Title: Rabbit plasma metabolites 8 minutes after intravenous Nitroproston versus saline

Nitroproston is a prostaglandin E2-based drug carrying nitric oxide-donating groups, developed for asthma and obstructive bronchitis. Rabbits received 0.25 mg/kg into the marginal ear vein or an equal volume of saline, and plasma sampled 8 minutes afterwards was measured with a targeted panel covering corticosteroids, purines and amino acids.

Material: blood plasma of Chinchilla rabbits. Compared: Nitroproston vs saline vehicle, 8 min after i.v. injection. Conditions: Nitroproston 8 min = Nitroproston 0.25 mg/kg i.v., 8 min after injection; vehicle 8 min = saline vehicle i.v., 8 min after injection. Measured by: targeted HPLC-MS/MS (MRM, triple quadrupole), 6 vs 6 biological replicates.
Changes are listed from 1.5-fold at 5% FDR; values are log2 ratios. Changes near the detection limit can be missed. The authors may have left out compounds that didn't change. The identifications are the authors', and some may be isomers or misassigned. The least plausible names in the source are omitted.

Of 13 compounds compared, 7 were higher and 4 lower in “Nitroproston 8 min” than in “vehicle 8 min”.

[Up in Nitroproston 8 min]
Corticosterone: +4.2, 6/6 agree; Deoxycorticosterone: +2.7, 6/6 agree; Aspartic acid: +2.3, 5/5 agree; Uric acid: +1.7, 6/6 agree; 21-Deoxycortisol: +1.5, 6/6 agree; Cortisol: +1.4, 6/6 agree; Serine: +1.1, 5/5 agree.

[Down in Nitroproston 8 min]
Guanosine: -3.6, 6/6 agree; Guanine: -2.5, 6/6 agree; Inosine: -2.2, 6/6 agree; Adenine: -2.0, 6/6 agree.

Corticosteroids of the adrenal cortex, including corticosterone, deoxycorticosterone, 21-deoxycortisol and cortisol, are already raised by 8 minutes, pointing to adrenal activation. At the same time purine nucleosides and bases (guanosine, guanine, inosine, adenine) are lower, and uric acid, aspartate and serine are higher.